## 5-Aminoimidazole ribonucleotide

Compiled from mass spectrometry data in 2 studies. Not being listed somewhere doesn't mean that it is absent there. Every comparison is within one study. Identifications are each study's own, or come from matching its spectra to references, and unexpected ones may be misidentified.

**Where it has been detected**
cultured cells (Escherichia coli): 1 study
colon (Macaca fascicularis): 1 study

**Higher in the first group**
NCM3722 vs BW25113, both on glucose [Escherichia coli K-12 cells grown in shake flasks]: 1.8-fold (n=3)

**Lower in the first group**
acetate vs glucose as carbon source [Escherichia coli K-12 cells grown in shake flasks]: 2.7-fold (n=3)
fumarate vs glucose as carbon source [Escherichia coli K-12 cells grown in shake flasks]: 1.7-fold (n=3)
glucosamine vs glucose as carbon source [Escherichia coli K-12 cells grown in shake flasks]: 1.7-fold (n=3)
glycerol vs glucose as carbon source [Escherichia coli K-12 cells grown in shake flasks]: 2.1-fold (n=3); this study has 3 more such comparisons